Glucosinolates in salt-treated Arabidopsis thaliana arr1 arr10 arr12 mutant versus wild-type seedlings

ARR1, ARR10 and ARR12 are type-B response regulators that mediate transcriptional responses to cytokinin. The triple mutant is nearly blind to cytokinin and is more salt tolerant than wild type. Ten-day-old mutant and Col-0 seedlings were moved from sucrose MS agar to half-strength MS agar with 200 mM NaCl, and whole seedlings were collected after 24 h. Glucosinolates are sulfur-containing defence compounds made mainly from methionine in Arabidopsis.

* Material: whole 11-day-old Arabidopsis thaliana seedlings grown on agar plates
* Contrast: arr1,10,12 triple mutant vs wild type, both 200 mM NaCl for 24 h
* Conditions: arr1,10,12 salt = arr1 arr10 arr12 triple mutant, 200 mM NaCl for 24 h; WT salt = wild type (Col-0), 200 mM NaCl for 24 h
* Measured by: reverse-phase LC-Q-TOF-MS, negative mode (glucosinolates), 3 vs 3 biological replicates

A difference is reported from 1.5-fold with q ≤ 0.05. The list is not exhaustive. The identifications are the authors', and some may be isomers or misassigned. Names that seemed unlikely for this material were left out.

Of 12 compounds tested, 1 was higher and 3 lower in “arr1,10,12 salt” than in “WT salt”.

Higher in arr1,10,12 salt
metabolite	factor
Glucohesperin	1.5x

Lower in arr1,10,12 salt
name	factor
Glucoiberin	3.1x
Glucoerucin	1.8x
Glucoraphanin	1.5x

The short-chain aliphatic glucosinolates glucoiberin, glucoerucin and glucoraphanin (C3–C4 side chains) are lower in the mutant. The long-chain glucohesperin (C8) is higher. This difference between genotypes is also present without salt.